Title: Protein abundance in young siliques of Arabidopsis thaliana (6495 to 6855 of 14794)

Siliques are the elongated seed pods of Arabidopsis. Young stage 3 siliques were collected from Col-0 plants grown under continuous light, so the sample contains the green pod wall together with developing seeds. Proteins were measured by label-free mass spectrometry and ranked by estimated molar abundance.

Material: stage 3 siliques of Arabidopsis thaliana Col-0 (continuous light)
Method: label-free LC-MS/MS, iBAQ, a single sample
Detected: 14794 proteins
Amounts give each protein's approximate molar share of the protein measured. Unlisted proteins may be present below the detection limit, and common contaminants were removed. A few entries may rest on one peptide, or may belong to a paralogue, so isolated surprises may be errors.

Protein MRG1 (MRG1): 11 ppm; Cytochrome P450 81F1 (CYP81F1): 11 ppm; Probable pectinesterase/pectinesterase inhibitor 7 (PME7): 11 ppm; Serine/threonine-protein phosphatase PP1 isozyme 4 (TOPP4): 11 ppm; PHD-type domain-containing protein (At1g50620): 11 ppm; Probable xyloglucan galactosyltransferase GT17 (GT17): 11 ppm; Vesicle transport protein (At4g26550): 11 ppm; Clavaminate synthase-like protein At3g21360 (At3g21360): 11 ppm; Respiratory burst oxidase homolog protein D (RBOHD): 11 ppm; DEAD-box ATP-dependent RNA helicase 13 (RH13): 11 ppm; Protein IQ-DOMAIN 30 (IQD30): 11 ppm; Uncharacterized protein At2g03810 (At2g03810): 11 ppm; Probable phosphoinositide phosphatase SAC9 (SAC9): 11 ppm; Protein argonaute 3 (AGO3): 11 ppm; PWWP domain-containing protein 1 (PDP1): 11 ppm; AT5g01210/F7J8_190 (At5g01210): 11 ppm; Transmembrane protein (At3g07460): 11 ppm; Endoglucanase 1 (CEL2): 11 ppm; Endoglucanase 20 (At4g23560): 11 ppm; CAX-interacting protein 4 (CXIP4): 11 ppm; Uncharacterized protein At2g42320 (At2g42320): 11 ppm; Probable UMP-CMP kinase 2 (UMK2): 11 ppm.
Peroxidase 29 (PER29): 11 ppm; Golgi SNAP receptor complex member 1-1 (GOS11): 11 ppm; RRM domain-containing protein (At5g32450): 11 ppm; At4g10470 (At4g10470): 11 ppm; Probable inactive receptor kinase At5g67200 (At5g67200): 11 ppm; Beta-hexosaminidase 2 (HEXO2): 11 ppm; Pentatricopeptide repeat-containing protein At3g53700, chloroplastic (MEE40): 11 ppm; REF/SRPP-like protein At3g05500 (At3g05500): 11 ppm; Probable CCR4-associated factor 1 homolog 10 (CAF1-10): 11 ppm; Exocyst subunit Exo70 family protein (At5g50380): 11 ppm; Uncharacterized protein At2g01220 (At2g01220): 11 ppm; Photosynthetic NDH subunit of subcomplex B 5, chloroplastic (PNSB5): 11 ppm; Transcription factor PRE2 (PRE2): 11 ppm; Malonyl-CoA decarboxylase family protein (At4g04320): 11 ppm; Expansin-B4 (EXPB4): 11 ppm; Protein WEAK CHLOROPLAST MOVEMENT UNDER BLUE LIGHT 1 (WEB1): 11 ppm; UDP-glucose 4-epimerase 2 (UGE2): 11 ppm; WD repeat-containing protein DWA2 (DWA2): 11 ppm; Protein TRACHEARY ELEMENT DIFFERENTIATION-RELATED 7 (TED7): 11 ppm; 5'-methylthioadenosine/S-adenosylhomocysteine nucleosidase (MTN2): 11 ppm; Protein ACTIVITY OF BC1 COMPLEX KINASE 1, chloroplastic (ABC1K1): 11 ppm; Probable pectinesterase 48 (PME48): 11 ppm.
non-specific serine/threonine protein kinase (At4g31170): 11 ppm; NAD(P)H-quinone oxidoreductase subunit J, chloroplastic (ndhJ): 11 ppm; Uncharacterized methyltransferase At2g41040, chloroplastic (At2g41040): 11 ppm; Dual specificity protein phosphatase 1B (DSPTP1B): 11 ppm; Exocyst complex component EXO70B1 (EXO70B1): 11 ppm; AT5G36340: 11 ppm; AT4G16200: 11 ppm; Syntaxin-52 (SYP52): 11 ppm; Protein-lysine N-methyltransferase At3g58470 (At3g58470): 11 ppm; Cellulose synthase-like protein D3 (CSLD3): 11 ppm; At5g19340 (At5g19340): 11 ppm; Major facilitator superfamily protein (At1g80530): 11 ppm; Ubiquitin-related modifier 1 homolog 1 (URM1-1): 11 ppm; Probable carboxylesterase SOBER1-like (At4g22300): 11 ppm; AMSH-like ubiquitin thioesterase 3 (AMSH3): 11 ppm; Ras-related protein RABA2d (RABA2D): 11 ppm; Galactose oxidase/kelch repeat superfamily protein (At1g18610): 11 ppm; GDT1-like protein 3 (At5g36290): 11 ppm; Importin subunit alpha-9 (IMPA9): 11 ppm; Uncharacterized protein (At1g55265): 11 ppm; Putative MO25-like protein At5g47540 (At5g47540): 11 ppm; Cytochrome b561, DM13 and DOMON domain-containing protein At5g54830 (At5g54830): 11 ppm.
SREBP regulating gene protein (At3g59390): 11 ppm; Putative ribosomal large subunit pseudouridine synthase SVR1, chloroplastic (SVR1): 11 ppm; Pentatricopeptide repeat-containing protein At2g18940, chloroplastic (At2g18940): 11 ppm; Vacuolar protein sorting-associated protein 20 homolog 1 (VPS20.1): 11 ppm; RAB6-interacting golgin (At5g51840): 11 ppm; Protein DOWN-REGULATED IN DIF1 11 (DD11): 11 ppm; Glutamate--glyoxylate aminotransferase 2 (GGAT2): 11 ppm; Clathrin light chain 3 (At3g51890): 11 ppm; Uncharacterized protein At2g26110 (At2g26110): 11 ppm; Tetratricopeptide repeat domain-containing protein PYG7, chloroplastic (PYG7): 11 ppm; Bifunctional nuclease 1 (BBD1): 11 ppm; Serine/threonine-protein phosphatase PP1 isozyme 6 (TOPP6): 11 ppm; Egg cell-secreted protein 1.4 (EC1.4): 11 ppm; At3g05570 (At3g05570): 11 ppm; FH protein interacting protein FIP2 (FIP2): 11 ppm; AUGMIN subunit 7 (AUG7): 11 ppm; (thale cress) hypothetical protein (At5g14710): 11 ppm; Large ribosomal RNA subunit accumulation protein YCED homolog 1, chloroplastic (At3g19810): 11 ppm; AT1G21150: 11 ppm; Probable LRR receptor-like serine/threonine-protein kinase At4g36180 (At4g36180): 11 ppm; Polyadenylate-binding protein-interacting protein 10 (CID10): 11 ppm; Endoplasmic reticulum transmembrane protein (At5g17190): 11 ppm.
Methionyl-tRNA formyltransferase, mitochondrial (At1g66520): 11 ppm; Transcription initiation factor TFIID subunit 12 (TAF12): 11 ppm; Berberine bridge enzyme-like 9 (At1g30710): 11 ppm; Probable acyl-activating enzyme 18, peroxisomal (AAE18): 11 ppm; KRR1 family protein (At3g24080): 11 ppm; Protein PALE CRESS, chloroplastic (PAC): 11 ppm; Heavy metal-associated isoprenylated plant protein 33 (HIPP33): 11 ppm; Choline/ethanolaminephosphotransferase 1 (AAPT1): 11 ppm; Zinc finger CCCH domain-containing protein 41 (At3g27700): 11 ppm; Oligopeptide transporter 4 (OPT4): 11 ppm; F-box protein SKIP16 (SKIP16): 11 ppm; GCN5-related N-acetyltransferase 7, chloroplastic (GNAT7): 11 ppm; Plant cysteine oxidase 4 (PCO4): 11 ppm; Oxidoreductase/transition metal ion-binding protein (DUF3531) (At4g29400): 11 ppm; EMB260: 11 ppm; Kinesin-like protein KIN-4A (KIN4A): 11 ppm; Decapping 5-like protein (DCP5-L): 11 ppm; Probable RNA 3'-terminal phosphate cyclase-like protein (At5g22100): 11 ppm; At1g72640 (At1g72640): 11 ppm; peptidyl-tRNA hydrolase (At4g32900): 11 ppm; Mediator of RNA polymerase II transcription subunit 22a (MED22A): 11 ppm; Protein RALF-like 22 (RALFL22): 11 ppm.
Protein ecdysoneless homolog (At5g65490): 11 ppm; Tudor domain protein (DUF1767) (At5g19950): 11 ppm; THO complex subunit 7B (THO7B): 11 ppm; At4g13160 (At4g13160): 11 ppm; Filament-like plant protein 6 (FPP6): 11 ppm; non-specific serine/threonine protein kinase (At4g33080): 11 ppm; Nucleobase-ascorbate transporter 12 (NAT12): 11 ppm; Uncharacterized protein At4g33100 (At4g33100): 11 ppm; Indole-3-acetic acid-amido synthetase GH3.3 (GH3.3): 11 ppm; ERAD-associated E3 ubiquitin-protein ligase HRD1B (HRD1B): 11 ppm; 15-cis-zeta-carotene isomerase, chloroplastic (Z-ISO): 11 ppm; Uncharacterized protein (At4g37020): 11 ppm; (thale cress) hypothetical protein (At1g50575): 11 ppm; UDP-glycosyltransferase 75B1 (UGT75B1): 11 ppm; Protein FLX-like 2 (FLXL2): 11 ppm; GATA transcription factor 28 (GATA28): 11 ppm; (thale cress) hypothetical protein (At5g49400): 11 ppm; Arabinosyltransferase XEG113 (XEG113): 11 ppm; Protein EXPORTIN 1B (XPO1B): 11 ppm; Uncharacterized protein (At5g13470): 11 ppm; Probable methyltransferase PMT5 (At2g03480): 11 ppm; Lysine-specific demethylase JMJ21 (JMJ21): 11 ppm.
Coatomer subunit zeta-2 (At3g09800): 11 ppm; EDA7: 11 ppm; Protein SWEETIE (SWEETIE): 11 ppm; DUF1995 domain protein, putative (DUF1995) (At5g27560): 11 ppm; Zinc finger CCCH domain-containing protein 38 (At3g18640): 11 ppm; Nudix hydrolase 9 (NUDT9): 11 ppm; AT1G08220-like protein (At1g08220): 11 ppm; Ubiquinone biosynthesis protein COQ4 homolog, mitochondrial (At2g03690): 11 ppm; 3-ketoacyl-CoA synthase 13 (HIC): 11 ppm; Cytochrome P450 76C1 (CYP76C1): 11 ppm; AT3g15350/K7L4_15 (At3g15350): 11 ppm; (thale cress) hypothetical protein (At1g79720): 11 ppm; Sequence-specific DNA binding transcription factor (At3g58630): 11 ppm; (thale cress) hypothetical protein (At5g58020): 11 ppm; Probable inactive receptor kinase At5g58300 (At5g58300): 10 ppm; WPP domain-interacting protein 3 (WIP3): 10 ppm; Protein kinase superfamily protein (At1g48210): 10 ppm; Protein PAM68, chloroplastic (PAM68): 10 ppm; Remorin 1.4 (REM1.4): 10 ppm; Ran BP2/NZF zinc finger-like superfamily protein (At5g25490): 10 ppm; Cyclin-dependent kinase D-2 (CDKD-2): 10 ppm; SUPPRESSOR OF ABI3-5 (SUA): 10 ppm.
Exportin-4 (At3g04490): 10 ppm; At3g13800 (At3g13800): 10 ppm; GDP-Man:Man(3)GlcNAc(2)-PP-Dol alpha-1,2-mannosyltransferase (ALG11): 10 ppm; AAA+ ATPase domain-containing protein (At5g16930): 10 ppm; Hydroxyacylglutathione hydrolase 2, mitochondrial (At2g31350): 10 ppm; Cytochrome P450 709B1 (CYP709B1): 10 ppm; Inactive LRR receptor-like serine/threonine-protein kinase BIR2 (BIR2): 10 ppm; Ubiquitin carboxyl-terminal hydrolase 8 (UBP8): 10 ppm; Rho GTPase-activating protein 7 (ROPGAP7): 10 ppm; Uncharacterized protein At4g24810 (At4g24810): 10 ppm; IAA-amino acid hydrolase ILR1-like 3 (ILL3): 10 ppm; Large ribosomal subunit protein uL22c (At1g52370): 10 ppm; Transmembrane/coiled-coil protein (DUF726) (At4g36210): 10 ppm; Actin-interacting protein 1-1 (AIP1-1): 10 ppm; D-xylose-proton symporter-like 3, chloroplastic (At5g59250): 10 ppm; GD3B (At4g20720): 10 ppm; Deoxyhypusine synthase (DHS): 10 ppm; Beta-galactosidase 4 (BGAL4): 10 ppm; AT2G20550 protein (At2g20550): 10 ppm; Xyloglucan endotransglucosylase/hydrolase protein 22 (XTH22): 10 ppm; Probable LRR receptor-like serine/threonine-protein kinase At1g56140 (At1g56140): 10 ppm; Photosynthetic NDH subunit of subcomplex B 3, chloroplastic (PNSB3): 10 ppm.
(thale cress) hypothetical protein (At3g18800): 10 ppm; Golgin family A protein (At4g22320): 10 ppm; Putative U-box domain-containing protein 42 (PUB42): 10 ppm; DJ-1 protein homolog F (DJ1F): 10 ppm; At2g15240/F15A23.2 (At2g15240): 10 ppm; AT5G50340: 10 ppm; Defensin-like protein 149 (LCR5): 10 ppm; AT3G54200: 10 ppm; Protein-tyrosine-phosphatase MKP1 (MKP1): 10 ppm; Floral homeotic protein APETALA 2 (AP2): 10 ppm; TPR5 (At1g56440): 10 ppm; O-fucosyltransferase 39 (OFUT39): 10 ppm; NifU-like protein 2, chloroplastic (NIFU2): 10 ppm; AT2G23300: 10 ppm; Protein LIGHT-DEPENDENT SHORT HYPOCOTYLS 5 (LSH5): 10 ppm; Protein TIME FOR COFFEE (TIC): 10 ppm; Uncharacterized protein (At1g14210): 10 ppm; Methyl-CpG-binding domain-containing protein 9 (MBD9): 10 ppm; Transcription initiation factor TFIID subunit 6b (TAF6B): 10 ppm; AT5G10700: 10 ppm; Mediator of RNA polymerase II transcription subunit 10b (MED10B): 10 ppm; (thale cress) hypothetical protein (At5g03440): 10 ppm.
(thale cress) hypothetical protein (At5g27330): 10 ppm; Protein CROWDED NUCLEI 2 (CRWN2): 10 ppm; Quinoprotein amine dehydrogenase, beta chain-like RIC1-like guanyl-nucleotide exchange factor (At3g61480): 10 ppm; Interactor of constitutive active ROPs 4 (ICR4): 10 ppm; ARM repeat superfamily protein (At1g26170): 10 ppm; Peptidyl-prolyl cis-trans isomerase FKBP18, chloroplastic (FKBP18): 10 ppm; Thioredoxin-like protein CITRX, chloroplastic (CITRX): 10 ppm; Ribonucleoside-diphosphate reductase small chain A (RNR2A): 10 ppm; Trans-Golgi network-localized SYP41-interacting protein 1 (TNO1): 10 ppm; (thale cress) hypothetical protein (At3g05850): 10 ppm; Elicitor peptide 4 (PEP4): 10 ppm; Coiled-coil protein (At2g45520): 10 ppm; Protein METABOLIC NETWORK MODULATOR 1 (MNM1): 10 ppm; Casein kinase II subunit alpha-1 (CKA1): 10 ppm; mRNA cap guanine-N(7) methyltransferase 1 (At3g20650): 10 ppm; Nuclear pore complex protein NUP93B (NUP93B): 10 ppm; N(6)-adenosine-methyltransferase MT-A70-like (MTA): 10 ppm; Dormancy-associated protein homolog 1 (DRMH1): 10 ppm; Succinate dehydrogenase assembly factor 2, mitochondrial (SDHAF2): 10 ppm; Mannan endo-1,4-beta-mannosidase 6 (MAN6): 10 ppm; Protein root UVB sensitive 2, chloroplastic (RUS2): 10 ppm; Riboflavin biosynthesis protein PYRR, chloroplastic (PYRR): 10 ppm.
ATP-dependent zinc metalloprotease FTSH 9, chloroplastic (FTSH9): 10 ppm; Probably inactive leucine-rich repeat receptor-like protein kinase At5g48380 (At5g48380): 10 ppm; Aspartyl protease family protein 1 (APF1): 10 ppm; Leucine-rich repeat receptor protein kinase EMS1 (EMS1): 10 ppm; Small RNA-binding protein 11, chloroplastic (S-RBP11): 10 ppm; At1g50570 (At1g50570): 10 ppm; SEC-C motif protein (At3g04950): 10 ppm; DNA-(apurinic or apyrimidinic site) endonuclease, chloroplastic (ARP): 10 ppm; rRNA (cytosine-C(5))-methyltransferase NOP2C (NOP2C): 10 ppm; Phospholipase D beta 1 (PLDBETA1): 10 ppm; Methyl-CpG-binding domain-containing protein 6 (MBD6): 10 ppm; Calmodulin-binding transcription activator 2 (CAMTA2): 10 ppm; Sporozoite surface protein-like protein (At3g05460): 10 ppm; Glutamine--fructose-6-phosphate aminotransferase [isomerizing] 1 (GFAT1): 10 ppm; Vacuolar protein sorting-associated protein 2 homolog 1 (VPS2.1): 10 ppm; ABC transporter B family member 28 (ABCB28): 10 ppm; At4g18400 (At4g18400): 10 ppm; UDP-glycosyltransferase 76E11 (UGT76E11): 10 ppm; GDSL esterase/lipase (At1g11320): 10 ppm; Cryptic loci regulator (At3g27520): 10 ppm; Mediator of RNA polymerase II transcription subunit 27 (MED27): 10 ppm; Subtilisin-like protease (At2g33585): 10 ppm.
Zinc finger CCCH domain-containing protein 6 (At1g19860): 10 ppm; DEAD-box ATP-dependent RNA helicase 18 (RH18): 10 ppm; Glutathione S-transferase U26 (GSTU26): 10 ppm; Cyclin delta-3 (At2g23370): 10 ppm; At3g45050 (At3g45050): 10 ppm; AT3G14900: 10 ppm; dCMP deaminase (At3g48540): 10 ppm; Rac-like GTP-binding protein ARAC4 (ARAC4): 10 ppm; Ribose-phosphate pyrophosphokinase 2, chloroplastic (PRS2): 10 ppm; Bifunctional TENA-E protein (TENA_E): 10 ppm; Cytoplasmic 60S subunit biogenesis factor REI1 homolog 1 (REIL1): 10 ppm; KIN17-like protein (KIN17): 10 ppm; Prohibitin-4, mitochondrial (PHB4): 10 ppm; Protein SUPPRESSOR OF FRI 4 (SUF4): 10 ppm; Presequence protease 2, chloroplastic/mitochondrial (PREP2): 10 ppm; Uncharacterized GPI-anchored protein At5g19240 (At5g19240): 10 ppm; RNA polymerase I specific transcription initiation factor RRN3 protein (At2g34750): 10 ppm; Probable sucrose-phosphate synthase 2 (SPS2): 10 ppm; Elongation factor P (EF-P) family protein (At4g26310): 10 ppm; Bifunctional UDP-glucose 4-epimerase and UDP-xylose 4-epimerase 3 (UGE3): 10 ppm; At5g58950 (At5g58950): 10 ppm; AT5G17270: 10 ppm.
RNA pseudouridine synthase 6, chloroplastic (At4g21770): 10 ppm; (thale cress) hypothetical protein (At1g05270): 10 ppm; Uncharacterized protein At5g50100, chloroplastic (At5g50100): 10 ppm; Quinolinate synthase, chloroplastic (QS): 10 ppm; Laccase-17 (LAC17): 10 ppm; Uncharacterized protein At1g05430 (At1g05430): 10 ppm; Pullulanase 1, chloroplastic (PU1): 10 ppm; Histone deacetylase 14, chloroplastic (HDA14): 10 ppm; (thale cress) hypothetical protein (At5g39590): 10 ppm; Subtilisin-like protease SBT4.14 (SBT4.14): 10 ppm; Glycosyltransferase 6 (GT6): 10 ppm; Serine/threonine-protein kinase TOUSLED (TOUSLED): 10 ppm; Iron-sulfur cluster co-chaperone protein HscB homolog (HSCB): 9.9 ppm; T29M8.11 (At1g19240): 9.9 ppm; GDSL esterase/lipase At1g54790 (At1g54790): 9.9 ppm; Probable E3 ubiquitin-protein ligase ARI1 (ARI1): 9.9 ppm; GCN5-related N-acetyltransferase 2, chloroplastic (NSI): 9.9 ppm; 1-aminocyclopropane-1-carboxylate oxidase homolog 1 (At1g06620): 9.9 ppm; Ubiquinol oxidase 1c, mitochondrial (AOX1C): 9.9 ppm; S-adenosyl-L-methionine-dependent methyltransferases superfamily protein (At3g17365): 9.9 ppm; Homeobox-DDT domain protein RLT2 (RLT2): 9.9 ppm; Uncharacterized protein At1g05835 (At1g05835): 9.9 ppm.
Uncharacterized protein (At5g65960): 9.9 ppm; Uncharacterized protein At5g67290 (At5g67290): 9.9 ppm; Uncharacterized protein (At4g17540): 9.9 ppm; Endoglucanase 14 (At2g44560): 9.9 ppm; Probable protein phosphatase 2C 60 (At4g31860): 9.9 ppm; Aspartate aminotransferase, cytoplasmic isozyme 2 (ASP4): 9.9 ppm; RanBP2-type domain-containing protein (At1g48570): 9.9 ppm; HXXXD-type acyl-transferase family protein (At5g07860): 9.9 ppm; sks13: 9.9 ppm; ARM repeat superfamily protein (At3g08947): 9.9 ppm; Stress response protein (At1g60640): 9.9 ppm; Centromere/kinetochore protein zw10 homolog (ZW10): 9.9 ppm; At2g45250 (At3g25120): 9.9 ppm; Formyltetrahydrofolate deformylase 1, mitochondrial (PURU1): 9.9 ppm; AT3G13670: 9.9 ppm; Dynein light chain (At1g23220): 9.9 ppm; AT5G43310: 9.9 ppm; Protein RADIALIS-like 4 (RL4): 9.9 ppm; Protein IQ-DOMAIN 17 (IQD17): 9.9 ppm; Probable pectate lyase 13 (PMR6): 9.9 ppm; Myb family transcription factor PHL7 (PHL7): 9.9 ppm; Shikimate kinase 2, chloroplastic (SK2): 9.8 ppm.
3-ketoacyl-CoA synthase 1 (KCS1): 9.8 ppm; Formamidopyrimidine-DNA glycosylase (FPG1): 9.8 ppm; Pectinesterase inhibitor 1 (PMEI1): 9.8 ppm; Actin-related protein 6 (ARP6): 9.8 ppm; Vacuolar fusion protein MON1 homolog (MON1): 9.8 ppm; At4g03180 (At4g03180): 9.8 ppm; Carboxyl-terminal-processing peptidase 2, chloroplastic (CTPA2): 9.8 ppm; ADP-ribosylation factor GTPase-activating protein AGD3 (AGD3): 9.8 ppm; Serine carboxypeptidase-like 27 (SCPL27): 9.8 ppm; SKP1-like protein 18 (ASK18): 9.8 ppm; Translation initiation factor IF-2, mitochondrial (At4g11160): 9.8 ppm; Mitochondrial uncoupling protein 2 (PUMP2): 9.8 ppm; Auxin efflux carrier component 3 (PIN3): 9.8 ppm; ARM repeat superfamily protein (At3g08960): 9.8 ppm; Probable sucrose-phosphatase 3b (SPP3B): 9.8 ppm; 1-acylglycerol-3-phosphate O-acyltransferase (At4g24160): 9.8 ppm; AT4g27380/M4I22_190 (At4g27380): 9.8 ppm; Cytosolic IMP-GMP specific 5-nucleotidase, putative (At1g75210): 9.8 ppm; Peroxisomal ATPase PEX6 (PEX6): 9.8 ppm; TRM11: 9.8 ppm; Ras-related protein RABA5c (RABA5C): 9.8 ppm; (thale cress) hypothetical protein (At1g51580): 9.8 ppm.
BSD domain-containing protein (At5g65910): 9.8 ppm; Protein CHROMATIN REMODELING 4 (CHR4): 9.8 ppm; Probable helicase MAGATAMA 3 (MAA3): 9.8 ppm; Putative RNA polymerase II subunit B1 CTD phosphatase RPAP2 homolog (At5g26760): 9.8 ppm; Ribonuclease H2 subunit A (At2g25100): 9.8 ppm; 3beta,22alpha-dihydroxysteroid 3-dehydrogenase (CYP90A1): 9.8 ppm; F3M18.16 (At1g28400): 9.8 ppm; E3 ubiquitin-protein ligase UPL1 (UPL1): 9.8 ppm; Mitochondrial metalloendopeptidase OMA1 (OMA1): 9.7 ppm; AT3G42850: 9.7 ppm; CYP81K1: 9.7 ppm; Symplekin (At1g27595): 9.7 ppm; Putative xyloglucan endotransglucosylase/hydrolase protein 1 (XTH1): 9.7 ppm; DDT domain-containing protein DDR4 (DDR4): 9.7 ppm; Plant UBX domain-containing protein 2 (PUX2): 9.7 ppm; Paired amphipathic helix protein Sin3-like 5 (SNL5): 9.7 ppm; Chitin elicitor receptor kinase 1 (CERK1): 9.7 ppm; Peptidyl-tRNA hydrolase, chloroplastic (At1g18440): 9.7 ppm; Signal transducer, putative (DUF3550/UPF0682) (At4g40050): 9.7 ppm; AT3G19900 protein (At3g19900): 9.7 ppm; Protein trichome birefringence-like 16 (TBL16): 9.7 ppm; AT5G65180 protein (At5g65180): 9.7 ppm.
ADP-ribosylation factor (At5g17060): 9.7 ppm; Pentatricopeptide repeat-containing protein At4g01990, mitochondrial (At4g01990): 9.7 ppm; WPP domain-interacting tail-anchored protein 1 (WIT1): 9.7 ppm; Inter alpha-trypsin inhibitor, heavy chain-like protein (At1g72500): 9.7 ppm; At1g13130 (At1g13130): 9.7 ppm; Cryptochrome-1 (CRY1): 9.7 ppm; Aspartic proteinase Asp1 (At1g77480): 9.7 ppm; Translation initiation factor eIF2B subunit alpha (At1g53880): 9.7 ppm; DExH-box ATP-dependent RNA helicase DExH14 (BRR2C): 9.6 ppm.